## Serum metabolite differences between patients with traumatic intracerebral hemorrhage and controls (positive-ion LC-MS)

Traumatic intracerebral hemorrhage is bleeding into the brain tissue after a head injury. Fasting serum from adult patients whose hemorrhage was confirmed by clinical and imaging assessment was compared with serum from adults without it. Metabolites were profiled by untargeted reversed-phase LC-MS/MS in positive ion mode.

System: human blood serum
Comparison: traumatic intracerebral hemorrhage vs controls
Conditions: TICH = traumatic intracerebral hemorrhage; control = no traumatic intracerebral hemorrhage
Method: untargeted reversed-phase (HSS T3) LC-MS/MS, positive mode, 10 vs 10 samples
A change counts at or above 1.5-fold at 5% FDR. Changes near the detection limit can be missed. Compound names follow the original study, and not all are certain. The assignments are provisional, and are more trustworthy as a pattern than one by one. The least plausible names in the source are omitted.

Of 105 compounds tested, 5 were higher and 16 lower in “TICH” than in “control”.

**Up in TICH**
Corticosterone  3.8-fold
FA 18:1  2-fold
Hypoxanthine  1.9-fold
Arginine  1.7-fold
Cortisol  1.7-fold

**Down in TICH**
Glycerophosphocholine  3.8-fold
Ornithine  3.3-fold
LPC O-16:0  3.2-fold
LPC 17:0  3.2-fold
LPE 18:0  3.1-fold
LPC P-16:0  3-fold
LPC O-18:1  2.9-fold
Cholesterol  2.8-fold
Glu-Gln  2.5-fold
LPC 15:0  2.2-fold
LPC 14:0  2.2-fold
LPE 18:2  2-fold
Indole-3-propionic acid  2-fold
Nicotinamide  2-fold
Uric acid  1.8-fold
Histidine  1.5-fold

Corticosterone and cortisol, the glucocorticoids of the stress response, are higher in patients. Many lysophosphatidylcholines and lysophosphatidylethanolamines, together with glycerophosphocholine and cholesterol, are lower, a lipid pattern often seen in acute injury and inflammation. The patients were hospitalized and may have been receiving drugs and fluids that the controls were not, which can shape their serum profile alongside the injury itself.